**Metabolites detected in visceral white adipose tissue of wild-type male mice on standard chow [1-280 of 561]**

Visceral white adipose tissue was collected from adult male C57BL/6J wild-type mice fed a standard grain-based rodent chow. The animals were the control arm of a study on mice overexpressing the antioxidant enzyme NAD(P)H:quinone oxidoreductase 1 (NQO1), and tissues were taken after a fasting-and-refeeding protocol. Metabolites were surveyed by untargeted liquid chromatography–tandem mass spectrometry against a library of authentic standards.

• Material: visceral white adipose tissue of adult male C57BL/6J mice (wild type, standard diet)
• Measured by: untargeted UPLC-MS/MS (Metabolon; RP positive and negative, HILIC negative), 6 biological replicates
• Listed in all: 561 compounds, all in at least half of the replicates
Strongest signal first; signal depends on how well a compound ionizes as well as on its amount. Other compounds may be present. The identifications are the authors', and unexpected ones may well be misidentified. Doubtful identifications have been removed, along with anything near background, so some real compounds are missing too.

| rank | name | detected in |
| --- | --- | --- |
| 1 | Creatine | 6/6 |
| 2 | Palmitic acid | 6/6 |
| 3 | Stearic acid | 6/6 |
| 4 | Oleic acid or Vaccenic acid | 6/6 |
| 5 | Linoleic acid | 6/6 |
| 6 | Proline | 6/6 |
| 7 | Carnitine | 6/6 |
| 8 | Choline | 6/6 |
| 9 | Taurine | 6/6 |
| 10 | Glycerophosphocholine | 6/6 |
| 11 | Lactic acid | 6/6 |
| 12 | CAR 2:0 | 6/6 |
| 13 | Glutamic acid | 6/6 |
| 14 | Succinic acid | 6/6 |
| 15 | Alanine | 6/6 |
| 16 | PC 18:0_18:2 | 6/6 |
| 17 | Palmitoleic acid | 6/6 |
| 18 | PC 16:0_18:2 | 6/6 |
| 19 | Glyceric acid | 6/6 |
| 20 | Creatinine | 6/6 |
| 21 | myo-Inositol | 6/6 |
| 22 | Glutamine | 6/6 |
| 23 | Threonic acid | 6/6 |
| 24 | Hypoxanthine | 6/6 |
| 25 | Pantothenic acid | 6/6 |
| 26 | Nicotinamide | 6/6 |
| 27 | AMP | 6/6 |
| 28 | Isoleucine | 6/6 |
| 29 | PC 18:1_18:2 | 6/6 |
| 30 | Arginine | 6/6 |
| 31 | Phenylalanine | 6/6 |
| 32 | Inosine | 6/6 |
| 33 | MG 18:2 | 6/6 |
| 34 | PC 16:0_18:1 | 6/6 |
| 35 | Glucose | 6/6 |
| 36 | SM 34:1;O2 | 6/6 |
| 37 | MG 18:1 | 6/6 |
| 38 | Methionine | 6/6 |
| 39 | 2-Hydroxyglutaric acid | 6/6 |
| 40 | Citric acid | 6/6 |
| 41 | Leucine | 6/6 |
| 42 | Phosphocholine | 6/6 |
| 43 | Myristic acid | 6/6 |
| 44 | FA 18:3 | 6/6 |
| 45 | PC 16:0_20:4 | 6/6 |
| 46 | Threonine | 6/6 |
| 47 | Serine | 6/6 |
| 48 | Phosphate | 6/6 |
| 49 | Lysine | 6/6 |
| 50 | Asparagine | 6/6 |
| 51 | MG 16:0 | 6/6 |
| 52 | Malic acid | 6/6 |
| 53 | Citrulline | 6/6 |
| 54 | Aspartic acid | 6/6 |
| 55 | Adenosine | 6/6 |
| 56 | Fructose | 6/6 |
| 57 | Valine | 6/6 |
| 58 | PC 18:0_20:4 | 6/6 |
| 59 | DG 18:1_18:2 | 6/6 |
| 60 | Deoxycarnitine | 6/6 |
| 61 | Anserine | 6/6 |
| 62 | LPC 16:0 | 6/6 |
| 63 | N-Acetylaspartic acid | 6/6 |
| 64 | Arachidonic acid | 6/6 |
| 65 | PE 18:1_18:2 | 6/6 |
| 66 | Hydroxyproline | 6/6 |
| 67 | PE 18:0_20:4 | 6/6 |
| 68 | PE 18:0_18:2 | 6/6 |
| 69 | PC 16:0_16:0 | 6/6 |
| 70 | Histamine | 6/6 |
| 71 | Fumaric acid | 6/6 |
| 72 | PC 18:2_18:2 | 6/6 |
| 73 | SM 18:1;O2/24:1 or SM 18:2;O2/24:0 | 6/6 |
| 74 | PC 18:0_18:1 | 6/6 |
| 75 | LPC 18:0 | 6/6 |
| 76 | Methyl phosphate | 6/6 |
| 77 | 5-Aminovaleric acid betaine | 6/6 |
| 78 | FA 20:1 | 6/6 |
| 79 | Glycerophosphoethanolamine | 6/6 |
| 80 | Sulfate | 6/6 |
| 81 | Glycine | 6/6 |
| 82 | PE 18:1_20:4 | 6/6 |
| 83 | Lauric acid | 6/6 |
| 84 | DG 16:0_18:2 | 6/6 |
| 85 | Erythronic acid | 6/6 |
| 86 | N-Acetylglutamic acid | 6/6 |
| 87 | CAR 18:1 | 6/6 |
| 88 | Urea | 6/6 |
| 89 | PE 16:0_18:2 | 6/6 |
| 90 | LPC 18:2 | 6/6 |
| 91 | CAR 4:0 | 6/6 |
| 92 | PC 16:0_22:6 | 6/6 |
| 93 | PC 16:0_16:1 | 6/6 |
| 94 | Carnosine | 6/6 |
| 95 | CAR 16:0 | 6/6 |
| 96 | PC 16:1_18:2 | 6/6 |
| 97 | Pentadecanoic acid | 6/6 |
| 98 | SM 18:1;O2/18:0 | 6/6 |
| 99 | PE P-16:0/20:4 | 6/6 |
| 100 | Heptadecanoic acid | 6/6 |
| 101 | Tyrosine | 6/6 |
| 102 | SM 18:1;O2/22:0 | 6/6 |
| 103 | Ergothioneine | 6/6 |
| 104 | CAR 3:0 | 6/6 |
| 105 | PS 18:0_20:4 | 6/6 |
| 106 | Tryptophan | 6/6 |
| 107 | Stearoyl ethanolamide | 6/6 |
| 108 | Ornithine | 6/6 |
| 109 | Malonic acid | 6/6 |
| 110 | PE 16:0_20:4 | 6/6 |
| 111 | Palmitoylethanolamide | 6/6 |
| 112 | Guanosine | 6/6 |
| 113 | GMP | 6/6 |
| 114 | Glutathione disulfide | 6/6 |
| 115 | Arachidic acid | 6/6 |
| 116 | DG 18:2_18:2 | 6/6 |
| 117 | Pyroglutamic acid | 6/6 |
| 118 | DG 34:3 | 6/6 |
| 119 | CAR 4:0;OH | 6/6 |
| 120 | FA 14:1 | 6/6 |
| 121 | 3-Hydroxy-3-methylglutaric acid | 6/6 |
| 122 | Cytidine | 6/6 |
| 123 | Maltose | 6/6 |
| 124 | IMP | 6/6 |
| 125 | SM 38:1;O2 | 6/6 |
| 126 | PC 16:0_20:3 | 6/6 |
| 127 | Histidine | 6/6 |
| 128 | CAR 18:2 | 6/6 |
| 129 | LPC 18:1 | 6/6 |
| 130 | PE 16:0_22:6 | 6/6 |
| 131 | Guanidoacetic acid | 6/6 |
| 132 | 2-Hydroxy-3-methylbutyric acid | 6/6 |
| 133 | 2-Oxoglutaric acid | 6/6 |
| 134 | LPE 18:0 | 6/6 |
| 135 | SM 18:1;O2/22:1 or SM 18:2;O2/22:0 or SM 16:1;O2/24:1 | 6/6 |
| 136 | DG 18:1_18:1 | 6/6 |
| 137 | Phosphoethanolamine | 6/6 |
| 138 | 2,3-Dihydroxybutyric acid | 6/6 |
| 139 | FA 16:2 | 6/6 |
| 140 | Gulonic acid | 6/6 |
| 141 | PI 18:0_20:4 | 6/6 |
| 142 | Docosahexaenoic acid | 6/6 |
| 143 | Mannitol or Sorbitol | 6/6 |
| 144 | PS 18:0_18:2 | 6/6 |
| 145 | Cer 18:1;O2/16:0 | 6/6 |
| 146 | Methylmalonic acid | 6/6 |
| 147 | PE 18:2_18:2 | 6/6 |
| 148 | Nicotinic acid | 6/6 |
| 149 | PE 18:0_22:6 | 6/6 |
| 150 | SM 42:3;O2 | 6/6 |
| 151 | LPE 18:1 | 6/6 |
| 152 | UMP | 6/6 |
| 153 | FA 20:3 | 6/6 |
| 154 | PE 18:1_22:6 | 6/6 |
| 155 | PC 18:2_20:4 | 6/6 |
| 156 | SM 18:0;O2/16:0 | 6/6 |
| 157 | N,N,N-Trimethyl-alanylproline betaine | 6/6 |
| 158 | Thioproline | 6/6 |
| 159 | CAR 3:0;DC | 6/6 |
| 160 | alpha-Tocopherol | 6/6 |
| 161 | Aconitic acid | 6/6 |
| 162 | MG 16:1 | 6/6 |
| 163 | N6,N6,N6-Trimethyllysine | 6/6 |
| 164 | DG 18:2_18:3 | 6/6 |
| 165 | Orotic acid | 6/6 |
| 166 | Xanthine | 6/6 |
| 167 | Methyl glucopyranoside | 6/6 |
| 168 | SM 18:2;O2/16:0 or SM 18:1;O2/16:1 | 6/6 |
| 169 | Uridine | 6/6 |
| 170 | 5'-Methylthioadenosine | 6/6 |
| 171 | Dehydroascorbic acid | 6/6 |
| 172 | Pipecolic acid | 6/6 |
| 173 | MG 20:4 | 6/6 |
| 174 | PC 18:0_22:6 | 6/6 |
| 175 | Succinylcarnitine | 6/6 |
| 176 | 2,4-Dihydroxybutanoic acid | 6/6 |
| 177 | Hypotaurine | 6/6 |
| 178 | SM 18:1;O2/23:0 | 6/6 |
| 179 | CAR 5:0 | 6/6 |
| 180 | PG 18:1_18:2 | 6/6 |
| 181 | CMP | 6/6 |
| 182 | FA 17:1 | 6/6 |
| 183 | CAR 16:1 | 6/6 |
| 184 | 4-(Methylamino)butanoic acid | 6/6 |
| 185 | PE P-18:0/20:4 | 6/6 |
| 186 | Dimethylglycine | 6/6 |
| 187 | PE 16:0_18:1 | 6/6 |
| 188 | Cholesterol | 6/6 |
| 189 | Allantoin | 6/6 |
| 190 | SM 18:1;O2/24:0 | 6/6 |
| 191 | Adenine | 6/6 |
| 192 | Ribulonic acid or Xylulonic acid or Lyxonic acid | 6/6 |
| 193 | 13-HODE or 9-HODE | 6/6 |
| 194 | LPE 16:0 | 6/6 |
| 195 | FA 14:2 | 6/6 |
| 196 | 2-Hydroxybutyric acid or 2-Hydroxyisobutyric acid | 6/6 |
| 197 | Glycerophosphoglycerol | 6/6 |
| 198 | CAR 18:1;OH | 6/6 |
| 199 | LPE 18:2 | 6/6 |
| 200 | CAR 14:0 | 6/6 |
| 201 | Urocanic acid | 6/6 |
| 202 | SM 38:2;O2 | 6/6 |
| 203 | Cysteine-glutathione disulfide | 6/6 |
| 204 | 1-Methylhistamine | 6/6 |
| 205 | SM 41:2;O2 | 6/6 |
| 206 | Spermidine | 6/6 |
| 207 | FA 22:5 | 6/6 |
| 208 | PE P-16:0/18:1 | 6/6 |
| 209 | CAR 18:0 | 6/6 |
| 210 | Glycerophosphoinositol | 6/6 |
| 211 | Oleoyl ethanolamide | 6/6 |
| 212 | Glycerol 3-phosphate | 6/6 |
| 213 | LPI 18:0 | 6/6 |
| 214 | Arabonic acid or Xylonic acid | 6/6 |
| 215 | Methionine sulfoxide | 6/6 |
| 216 | Galactonic acid | 6/6 |
| 217 | Gluconic acid | 6/6 |
| 218 | Sphingosine | 6/6 |
| 219 | SM 18:1;O2/18:1 or SM 18:2;O2/18:0 | 6/6 |
| 220 | Oxalic acid | 6/6 |
| 221 | 1-Methylhistidine | 6/6 |
| 222 | DG 16:0_18:1 | 6/6 |
| 223 | Glycerol | 6/6 |
| 224 | Uric acid | 6/6 |
| 225 | Imidazolelactic acid | 6/6 |
| 226 | PC 18:1_22:6 | 6/6 |
| 227 | DG 16:1_18:2 | 6/6 |
| 228 | 3-Methylhistidine | 6/6 |
| 229 | PE 18:2_20:4 | 6/6 |
| 230 | Sucrose | 6/6 |
| 231 | LPS 18:0 | 6/6 |
| 232 | PE P-16:0/18:2 | 6/6 |
| 233 | FA 19:1 | 6/6 |
| 234 | Cer 18:2;O2/16:0 | 6/6 |
| 235 | FA 12:1 | 6/6 |
| 236 | Cer 42:3;O2 | 6/6 |
| 237 | N-Glycolylneuraminic acid | 6/6 |
| 238 | EPA | 6/6 |
| 239 | LPC 20:4 | 6/6 |
| 240 | Nonadecanoic acid | 6/6 |
| 241 | PS 18:0_18:1 | 6/6 |
| 242 | CAR 16:0;OH | 6/6 |
| 243 | Pyruvic acid | 6/6 |
| 244 | FA 22:4 | 5/6 |
| 245 | N-Acetylaspartylglutamic acid | 5/6 |
| 246 | CAR 6:0;OH | 6/6 |
| 247 | Taurocholic acid | 6/6 |
| 248 | Glucuronic acid | 6/6 |
| 249 | Cysteine | 6/6 |
| 250 | DG 16:1_18:1 | 6/6 |
| 251 | 3-Hydroxyisobutyric acid | 6/6 |
| 252 | Capric acid | 6/6 |
| 253 | PC 16:0_18:0 | 6/6 |
| 254 | Tartaric acid | 6/6 |
| 255 | PI 18:1_20:4 | 6/6 |
| 256 | 3-Ureidopropionic acid | 6/6 |
| 257 | Orotidine | 6/6 |
| 258 | PC 14:0_16:0 | 6/6 |
| 259 | Mannonic acid | 6/6 |
| 260 | LPE P-16:0 | 6/6 |
| 261 | 1-Methylnicotinamide | 6/6 |
| 262 | N-Acetylthreonine | 6/6 |
| 263 | gamma-Glu-Gln | 6/6 |
| 264 | LPE 20:4 | 6/6 |
| 265 | PC 18:2_18:3 | 6/6 |
| 266 | Maltotriose | 6/6 |
| 267 | Heme | 6/6 |
| 268 | Trimethylamine N-oxide | 6/6 |
| 269 | SM 33:1;O2 | 6/6 |
| 270 | N1-Methyl-4-pyridone-3-carboxamide | 6/6 |
| 271 | PE 18:0_18:1 | 6/6 |
| 272 | Cer 18:2;O2/22:0 | 6/6 |
| 273 | Ribonic acid | 6/6 |
| 274 | PC P-16:0/20:4 | 6/6 |
| 275 | N-Acetylalanine | 6/6 |
| 276 | LPI 20:4 | 6/6 |
| 277 | 1,5-Anhydroglucitol | 6/6 |
| 278 | N-Acetylglutamine | 6/6 |
| 279 | CAR 14:1 | 6/6 |
| 280 | DG 14:0_18:2 | 6/6 |

Free long-chain fatty acids (palmitic, stearic, oleic and linoleic) rank near the top alongside creatine, carnitine, choline and taurine, a mix typical of adipocyte energy and membrane metabolism. The method captures polar metabolites, free fatty acids and complex lipids, but not the stored triacylglycerol that makes up most of an adipocyte. Fat pads are vascularised, so some blood-derived compounds contribute to the signal.